Title: Metabolites detected in control-edited mouse CD4+ T cells (positive-ion LC-MS)

Naive CD4+ T cells from Cas9-expressing SMARTA mice, whose T-cell receptor recognizes an LCMV glycoprotein peptide, were transduced with a retrovirus carrying a non-targeting guide RNA and a fluorescent reporter. The cells were cultured with IL-2 for three days and then IL-7 for one day. Reporter-positive cells were sorted, washed and frozen for untargeted metabolite profiling. They are the control for cells lacking ACC1, the enzyme that makes malonyl-CoA in the first committed step of fatty acid synthesis.

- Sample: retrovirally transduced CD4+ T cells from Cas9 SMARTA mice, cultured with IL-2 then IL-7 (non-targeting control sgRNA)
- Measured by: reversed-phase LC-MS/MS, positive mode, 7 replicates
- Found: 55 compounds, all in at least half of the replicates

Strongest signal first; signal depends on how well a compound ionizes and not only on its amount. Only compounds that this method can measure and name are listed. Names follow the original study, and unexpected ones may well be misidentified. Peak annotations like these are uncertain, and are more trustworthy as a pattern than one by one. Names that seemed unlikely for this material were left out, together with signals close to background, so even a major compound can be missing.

1. Choline
2. Hypoxanthine
3. CAR 2:0
4. Glycerophosphocholine
5. Creatine
6. Cysteine-glutathione disulfide
7. Pyroglutamic acid
8. Carnitine
9. Arginine
10. Tyrosine
11. Guanosine
12. Glutamic acid
13. Adenine
14. N-Acetylglucosamine
15. PE 18:0_20:4
16. Glutathione
17. Aspartic acid
18. Tryptophan
19. LPC 16:0
20. Cys-Gly
21. LPC 20:4
22. CAR 3:0
23. Creatinine
24. Phosphocreatine
25. Methionine sulfoxide
26. 5'-Methylthioadenosine
27. Spermine
28. LPC 18:0
29. Lysine
30. N-Acetylarginine
31. 2-Methylbutyrylcarnitine
32. Pyridoxal 5'-phosphate
33. LPC 18:1
34. Ile-Pro
35. 3-Phosphoglyceric acid
36. 4-Hydroxyproline
37. Pyridoxal
38. Glutamine
39. N6-Acetyllysine
40. NAD+
41. Dimethylglycine
42. N6,N6,N6-Trimethyllysine
43. N1-Acetylspermidine
44. CAR 4:0
45. CAR 16:0
46. Asp-Ile
47. Ile-Ile
48. Gly-Leu
49. Ile-Val
50. Glu-Leu
51. Ala-Leu
52. Leu-Phe
53. Ile-Gln
54. Leu-Asn
55. Lys-Phe

Choline and glycerophosphocholine rank near the top and several lysophosphatidylcholines are detected, consistent with phosphatidylcholine turnover in these proliferating T cells. Glutathione and related compounds (cysteine-glutathione disulfide, Cys-Gly) and a series of short-chain acylcarnitines are also detected.